**Soil metabolite changes after plant exclusion in a temperate grassland**

In a grassland field experiment, some plots were covered with black, water-permeable fabric for either one or ten years so that no plants could grow. Uncovered plots were kept as grassland and mown once a year. Topsoil from bare and grassland plots was frozen in the field and profiled by gas chromatography–mass spectrometry. Cutting off plant inputs removes roots, root exudates and fresh litter, leaving soil microbes to live on existing organic matter.

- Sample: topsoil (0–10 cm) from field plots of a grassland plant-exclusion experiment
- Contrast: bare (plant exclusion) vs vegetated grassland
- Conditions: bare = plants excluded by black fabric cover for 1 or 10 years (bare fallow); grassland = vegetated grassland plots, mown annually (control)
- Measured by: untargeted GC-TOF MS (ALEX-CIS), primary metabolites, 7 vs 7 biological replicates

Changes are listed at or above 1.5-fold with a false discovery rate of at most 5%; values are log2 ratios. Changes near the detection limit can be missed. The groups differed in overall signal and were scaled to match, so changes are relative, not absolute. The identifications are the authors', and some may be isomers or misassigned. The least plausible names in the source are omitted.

Of 136 compounds compared, 9 were higher and 9 lower in “bare” than in “grassland”.

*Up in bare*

| molecule | log2 fold change | consistent replicates |
| --- | --- | --- |
| Ribose | +1.4 | 7/7 |
| Fucose | +1.1 | 7/7 |
| Xylitol | +1.0 | 7/7 |
| Xylulose | +1.0 | 7/7 |
| Levoglucosan | +0.8 | 7/7 |
| Pentose | +0.8 | 7/7 |
| 5-Aminopentanoic acid | +0.7 | 7/7 |
| Xylose | +0.7 | 7/7 |
| Erythrose | +0.7 | 7/7 |

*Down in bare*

| molecule | log2 fold change | consistent replicates |
| --- | --- | --- |
| Glycerol 3-phosphate | -3.0 | 7/7 |
| Phosphate | -1.4 | 7/7 |
| 1-Kestose | -1.4 | 7/7 |
| Raffinose | -1.3 | 7/7 |
| Glutamine | -1.0 | 7/7 |
| beta-Sitosterol | -0.9 | 7/7 |
| Isomaltose | -0.6 | 7/7 |
| Valine | -0.6 | 7/7 |
| Phosphoethanolamine | -0.6 | 7/7 |

Pentoses and related compounds (ribose, xylose, xylulose, xylitol, fucose) are more abundant in bare soil, consistent with hemicellulose breakdown products accumulating. Plant-associated oligosaccharides (1-kestose, raffinose, isomaltose), beta-sitosterol and glycerol 3-phosphate are lower. Grassland cores included rhizosphere soil and bare cores did not, so part of the difference reflects the loss of roots themselves.